**Plasma lipids and metabolites across alcohol-, steroid- and trauma-associated osteonecrosis of the femoral head in humans, by stage (positive ion mode)**

Osteonecrosis of the femoral head is death of bone at the top of the femur after its blood supply fails, following heavy drinking, high-dose glucocorticoids or trauma. ARCO stages I/II precede collapse of the femoral head and stages III/IV follow it. Fasting EDTA plasma from patients and from healthy people seen at routine hospital check-ups was extracted with MTBE and profiled by C30 reverse-phase LC-MS in positive ion mode.

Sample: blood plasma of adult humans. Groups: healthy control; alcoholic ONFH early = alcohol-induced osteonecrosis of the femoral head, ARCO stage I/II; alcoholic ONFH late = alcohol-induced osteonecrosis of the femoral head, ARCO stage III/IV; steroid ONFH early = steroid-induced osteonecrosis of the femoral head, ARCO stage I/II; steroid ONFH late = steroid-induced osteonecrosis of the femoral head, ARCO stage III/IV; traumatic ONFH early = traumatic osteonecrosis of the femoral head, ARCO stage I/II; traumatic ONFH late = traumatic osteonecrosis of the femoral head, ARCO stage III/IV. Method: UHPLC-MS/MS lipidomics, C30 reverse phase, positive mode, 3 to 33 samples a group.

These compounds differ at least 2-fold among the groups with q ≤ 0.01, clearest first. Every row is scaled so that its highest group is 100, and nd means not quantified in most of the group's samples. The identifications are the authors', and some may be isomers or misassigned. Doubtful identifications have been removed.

| name | healthy control | alcoholic ONFH early | alcoholic ONFH late | steroid ONFH early | steroid ONFH late | traumatic ONFH early | traumatic ONFH late |
| --- | --- | --- | --- | --- | --- | --- | --- |
| HexCer 18:1;O2/24:0 | 9 | 51 | 85 | 29 | 45 | 100 | 65 |
| LPC 18:1 | 26 | 29 | 27 | 100 | 49 | 61 | 66 |
| Phenylacetylglutamine | 36 | 68 | 61 | 100 | 98 | 89 | 94 |
| LPC 22:4 | 48 | 30 | 100 | 21 | 60 | 38 | 64 |
| PE O-18:0/18:2 | 69 | 35 | 100 | 34 | 70 | 25 | 99 |
| CAR 3:0 | 36 | 45 | 46 | 85 | 100 | 90 | 79 |
| CAR 5:0 | 37 | 87 | 66 | 70 | 100 | 75 | 86 |
| LPC P-18:1 | 38 | 62 | 54 | 100 | 88 | 80 | 89 |
| Pyroglutamic acid | 64 | 45 | 100 | 33 | 74 | 32 | 84 |
| PC 16:0_22:4 | 42 | 100 | 53 | 90 | 81 | 74 | 72 |
| Proline | 92 | 100 | 60 | 89 | 46 | 60 | 50 |
| LPC 22:5 | 46 | 69 | 61 | 88 | 81 | 82 | 100 |
| PC 18:0_20:3 | 45 | 41 | 100 | 51 | 75 | 39 | 72 |

The hexosylceramide d18:1/24:0 is far lower in healthy controls than in any patient group and peaks in early trauma-associated disease. The short-chain acylcarnitines CAR 3:0 and CAR 5:0 and the gut-microbial co-metabolite phenylacetylglutamine are also lowest in controls. The early alcohol-associated group is very small.